**Lipids identified in neonatal mouse cortex tissue and dissociated cells by reversed-phase negative-mode lipidomics**

Postnatal day 2 mouse cortex, from normal mice and from mice with Slc7a5 deleted in neurons, was examined as intact frozen tissue and as dissociated cells. Slc7a5 is a transporter for large neutral amino acids such as leucine. Lipids were separated by reversed-phase chromatography and detected in negative ion mode, and identified species are listed without amounts.

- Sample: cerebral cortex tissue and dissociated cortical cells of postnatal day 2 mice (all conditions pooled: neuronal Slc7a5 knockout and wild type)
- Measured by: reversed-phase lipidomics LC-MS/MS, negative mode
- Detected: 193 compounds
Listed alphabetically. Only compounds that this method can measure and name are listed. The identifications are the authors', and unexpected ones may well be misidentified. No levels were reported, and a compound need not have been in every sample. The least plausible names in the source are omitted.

- Arachidic acid
- Behenic acid
- Cer 18:0;O2/16:0
- Cer 18:0;O2/18:0
- Cer 18:1;O2/16:0
- Cer 18:1;O2/18:0
- Cer 18:1;O2/20:0
- Cer 18:1;O2/22:0
- Cer 18:1;O2/24:0
- Cer 18:1;O2/24:1
- CL 18:1_18:1_18:1_18:1
- CL 18:1_18:1_18:1_18:2
- CL 18:1_18:1_18:1_20:4
- CL 18:1_18:1_18:2_18:2
- CL 18:1_18:1_18:2_20:4
- CL 68:4
- CL 68:5
- CL 68:6
- CL 70:4
- CL 70:5
- CL 70:6
- CL 70:7
- CL 72:7
- CL 72:8
- FA 16:1
- FA 18:1
- FA 18:2
- FA 18:3
- FA 20:1
- FA 20:2
- FA 20:3
- FA 20:4
- FA 20:5
- FA 22:4
- FA 22:5
- FA 22:6
- FA 24:1
- Heptadecanoic acid
- HexCer 18:1;O2/16:0
- HexCer 18:1;O2/18:0
- HexCer 18:1;O2/20:0
- HexCer 18:1;O2/22:0
- HexCer 18:1;O2/24:0
- HexCer 18:1;O2/24:1
- Lignoceric acid
- LPC 14:0
- LPC 16:0
- LPC 16:1
- LPC 18:0
- LPC 18:1
- LPC 18:2
- LPE 16:0
- LPE 18:0
- LPE 18:1
- LPE 20:4
- LPE 22:6
- LPI 16:0
- LPI 18:0
- LPI 18:1
- LPI 20:4
- LPS 18:0
- LPS 22:6
- Myristic acid
- PA 16:0_16:0
- PA 16:0_16:1
- PA 16:0_18:1
- PA 16:0_20:4
- PA 16:0_22:6
- PA 18:0_20:4
- PA 18:1_20:4
- PA 36:4
- PA 38:4
- PA 38:5
- PA 38:6
- Palmitic acid
- PC 14:0_16:0
- PC 16:0_16:0
- PC 16:0_16:1
- PC 16:0_18:0
- PC 16:0_18:1
- PC 16:0_18:2
- PC 16:0_20:3
- PC 16:0_20:4
- PC 16:0_22:6
- PC 18:0_18:1
- PC 18:0_20:3
- PC 18:0_20:4
- PC 18:0_22:4
- PC 18:0_22:6
- PC 18:1_18:1
- PC 18:1_20:4
- PC 18:1_22:6
- PC 36:6
- PC 40:5
- PC O-16:0_16:0
- PC O-16:0_20:4
- PC O-16:0_22:6
- PC O-18:0_16:0
- PC O-18:0_20:4
- PC O-18:1_16:0
- PC O-18:1_20:4
- PC O-18:1_22:6
- PE 16:0_16:0
- PE 16:0_16:1
- PE 16:0_18:0
- PE 16:0_18:1
- PE 16:0_18:2
- PE 16:0_20:3
- PE 16:0_20:4
- PE 16:0_22:6
- PE 18:0_18:1
- PE 18:0_20:3
- PE 18:0_20:4
- PE 18:0_22:4
- PE 18:0_22:5
- PE 18:0_22:6
- PE 18:1_18:1
- PE 18:1_18:2
- PE 18:1_20:4
- PE 18:1_22:6
- PE 34:2
- PE 36:0
- PE O-16:1_20:4
- PE O-16:1_22:6
- PE O-18:1_18:1
- PE O-18:1_20:4
- PE O-18:1_22:6
- PE O-34:1
- PE O-34:2
- PE O-36:2
- PE O-36:4
- PE O-38:4
- PE O-38:5
- PE O-38:6
- PE O-38:7
- PE O-40:6
- PE O-40:7
- Pentadecanoic acid
- PG 16:0_18:1
- PG 16:0_20:4
- PG 18:0_18:1
- PG 18:0_20:4
- PG 18:1_18:1
- PG 18:1_22:6
- PG 32:0
- PG 32:1
- PG 34:2
- PG 36:2
- PI 16:0_18:2
- PI 16:0_20:3
- PI 16:0_20:4
- PI 16:0_22:6
- PI 18:0_18:2
- PI 18:0_20:3
- PI 18:0_20:4
- PI 18:0_22:4
- PI 18:0_22:6
- PI 18:1_20:4
- PI 36:5
- PI 38:4
- PI 40:5
- PI 40:6
- PS 16:0_18:0
- PS 16:0_18:1
- PS 16:0_20:4
- PS 16:0_22:6
- PS 18:0_18:1
- PS 18:0_20:1
- PS 18:0_20:3
- PS 18:0_20:4
- PS 18:0_22:4
- PS 18:0_22:5
- PS 18:0_22:6
- PS 18:1_18:1
- PS 18:1_20:4
- PS 18:1_22:6
- PS 34:2
- PS 36:3
- PS 38:2
- PS 40:3
- PS 42:6
- SHexCer 34:1;2O
- SHexCer 36:1;O2
- SM 18:1;O2/16:0
- SM 18:1;O2/18:0
- SM 18:1;O2/20:0
- SM 18:1;O2/22:0
- SM 18:1;O2/24:0
- SM 18:1;O2/24:1
- SM 40:2;2O
- Stearic acid
- UDP-glucose
- UDP-N-acetylglucosamine

Negative mode resolves acidic phospholipids well here: phosphatidylserines, phosphatidylinositols, phosphatidic acids and phosphatidylglycerols, many with 20:4 or 22:6 chains. Cardiolipins mark the mitochondrial inner membrane, and sulfatides (SHexCer) appear alongside hexosylceramides. Free fatty acids from 14 to 24 carbons were also detected.